## Serum metabolites across fatigue, herbal treatment and control groups in rats, negative-mode LC-MS

Rats were subjected to a forced-swimming fatigue model and treated orally with either the Panax ginseng–Astragali Radix herb pair, the full Baoyuan Decoction from which the pair comes, or a positive control drug, alongside untreated fatigued and normal control rats. Baoyuan Decoction is a traditional Chinese formula that is built around ginseng and astragalus root and also contains cinnamon bark and licorice. Serum was profiled by untargeted reversed-phase LC-MS/MS in negative ion mode.

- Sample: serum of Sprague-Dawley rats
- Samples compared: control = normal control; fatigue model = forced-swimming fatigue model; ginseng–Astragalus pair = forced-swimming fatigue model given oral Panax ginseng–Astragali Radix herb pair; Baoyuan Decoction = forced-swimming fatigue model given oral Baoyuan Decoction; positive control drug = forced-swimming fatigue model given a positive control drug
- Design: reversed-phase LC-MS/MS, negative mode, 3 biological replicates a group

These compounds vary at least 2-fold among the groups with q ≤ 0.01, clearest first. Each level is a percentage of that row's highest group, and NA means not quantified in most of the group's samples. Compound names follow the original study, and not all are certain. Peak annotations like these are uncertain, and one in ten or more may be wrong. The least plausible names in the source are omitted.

| name | control | fatigue model | ginseng–Astragalus pair | Baoyuan Decoction | positive control drug |
| --- | --- | --- | --- | --- | --- |
| Desaminotyrosine | 4 | 9 | 100 | 8 | 9 |
| Octadecanedioic acid | 12 | 36 | 33 | 21 | 100 |
| N-Acetyltyrosine | 23 | 54 | 26 | 33 | 100 |
| Cinnamoylglycine | 17 | 32 | 45 | 100 | 30 |
| Thymidine | 36 | 100 | 42 | 31 | 29 |
| Hexadecanedioic acid | 19 | 46 | 41 | 25 | 100 |
| Hippuric acid | 38 | 27 | 41 | 100 | 37 |
| 2-Hydroxyisocaproic acid | 38 | 100 | 46 | 44 | 47 |

Cinnamoylglycine and hippuric acid both peak in the Baoyuan Decoction group, consistent with the cinnamon bark in the formula, whose cinnamic acid is conjugated with glycine or broken down to benzoic acid. Desaminotyrosine, a product of gut bacteria, is highest in the ginseng–astragalus group. The positive control drug is not identified in the deposited description.